**SM 42:4;O2**

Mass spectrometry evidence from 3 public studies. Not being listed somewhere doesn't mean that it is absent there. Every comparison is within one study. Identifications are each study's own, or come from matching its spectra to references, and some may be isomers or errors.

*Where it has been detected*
- kidney marrow (Danio rerio) — 1 study
- neuroblastoma PDX-derived organoid cells (Homo sapiens) — 1 study
- blood plasma (Homo sapiens) — 1 study